Poplar rhizosphere soil metabolites after long-term high-rate biogas slurry versus no slurry

Biogas slurry, the liquid digestate from anaerobic digestion of organic waste, supplies nitrogen, phosphorus and potassium to soil. Poplar plantation plots sprayed for several years with slurry at 375 m3 per hectare per year were compared with untreated plots. Rhizosphere soil from the top 20 cm was profiled by untargeted liquid chromatography–mass spectrometry.

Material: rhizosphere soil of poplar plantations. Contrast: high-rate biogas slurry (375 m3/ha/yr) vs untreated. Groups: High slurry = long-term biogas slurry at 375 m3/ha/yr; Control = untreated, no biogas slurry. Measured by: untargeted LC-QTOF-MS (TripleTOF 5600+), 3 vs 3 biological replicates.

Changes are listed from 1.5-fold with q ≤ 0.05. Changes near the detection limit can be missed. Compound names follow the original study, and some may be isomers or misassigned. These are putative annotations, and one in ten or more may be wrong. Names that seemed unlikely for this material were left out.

Of 42 compounds compared, none was higher and 3 lower in “High slurry” than in “Control”.

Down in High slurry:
metabolite	fold_change
Deoxyuridine	2.7×
Hypoxanthine	2.6×
Inosine	2×

Three compounds pass the test at this rate, and all are lower with slurry. They are purine and pyrimidine nucleosides or bases: deoxyuridine, hypoxanthine and inosine.